# Polar metabolites across growth states of Leishmania lainsoni promastigotes and amastigotes

Promastigotes (insect stage) and axenic amastigotes (mammalian stage, grown without host cells) of an EGFP-tagged L. lainsoni clone were sampled in three states. The states were proliferating exponential phase, quiescent stationary phase, and exponential cultures exposed for 48 h to potassium antimonyl tartrate. That compound is the trivalent active form of antimonial drugs, and at this dose it makes parasites stop dividing. Equal numbers of viable cells were extracted and analysed by HILIC LC-MS in positive ion mode.

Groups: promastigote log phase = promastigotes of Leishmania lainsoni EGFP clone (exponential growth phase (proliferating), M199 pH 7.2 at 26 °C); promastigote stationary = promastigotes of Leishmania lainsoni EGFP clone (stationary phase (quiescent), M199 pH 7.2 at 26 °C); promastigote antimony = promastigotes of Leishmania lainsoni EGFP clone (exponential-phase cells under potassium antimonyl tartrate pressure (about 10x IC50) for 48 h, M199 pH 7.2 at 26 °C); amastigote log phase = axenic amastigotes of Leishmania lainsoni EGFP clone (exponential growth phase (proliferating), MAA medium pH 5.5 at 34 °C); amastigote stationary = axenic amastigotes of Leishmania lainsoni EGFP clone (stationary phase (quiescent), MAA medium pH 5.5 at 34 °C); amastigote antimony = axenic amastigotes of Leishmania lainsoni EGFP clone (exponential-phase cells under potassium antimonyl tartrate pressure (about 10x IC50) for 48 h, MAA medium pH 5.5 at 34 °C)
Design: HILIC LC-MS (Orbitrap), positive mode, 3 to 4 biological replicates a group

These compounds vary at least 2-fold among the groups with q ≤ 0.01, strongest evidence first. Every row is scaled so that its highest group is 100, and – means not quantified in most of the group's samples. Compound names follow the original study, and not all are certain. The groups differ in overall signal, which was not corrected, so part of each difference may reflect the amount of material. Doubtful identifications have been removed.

| molecule | promastigote log phase | promastigote stationary | promastigote antimony | amastigote log phase | amastigote stationary | amastigote antimony |
| --- | --- | --- | --- | --- | --- | --- |
| Creatinine | 100 | 4 | 8 | 23 | 2 | 11 |
| Proline | 100 | 30 | 49 | 88 | 3 | 22 |
| GABA | 69 | 7 | 9 | 100 | 15 | 28 |
| Xanthine | 26 | 4 | 10 | 14 | 100 | 23 |
| Glutamine | 16 | 12 | 17 | 55 | 21 | 100 |
| Guanine | 12 | 100 | 52 | 24 | 70 | 89 |
| Inosine | 100 | 57 | 58 | 32 | 13 | 17 |
| Betaine | 39 | 9 | 10 | 100 | 13 | 33 |
| Methionine | 100 | 33 | 36 | 57 | 16 | 29 |
| Hypoxanthine | 33 | 15 | 27 | 25 | 100 | 69 |
| Leucine | 100 | 29 | 23 | 60 | 21 | 27 |
| gamma-Glu-Cys | 62 | 35 | 11 | 100 | 35 | 28 |
| Glycine | 49 | 56 | 57 | 100 | 13 | 29 |
| Cytosine | 19 | 46 | 36 | 18 | 48 | 100 |
| Phenylalanine | 100 | 59 | 57 | 45 | 36 | 30 |
| Tyrosine | 100 | 56 | 39 | 78 | 48 | 30 |
| Carnitine | 100 | 31 | 26 | 71 | 28 | 23 |
| Threonine | 38 | 24 | 32 | 100 | 44 | 54 |
| Guanosine | 48 | 85 | 100 | 32 | 81 | 49 |
| Adenosine | 100 | 22 | 29 | 17 | 21 | 29 |

Many amino acids, such as leucine, methionine, phenylalanine, tyrosine and proline, and also carnitine peak in proliferating promastigotes. GABA, betaine, glycine and threonine peak in proliferating amastigotes. The purine bases xanthine and hypoxanthine peak in stationary amastigotes, where proline falls to a few percent of its maximum, consistent with increased purine turnover in quiescent amastigotes.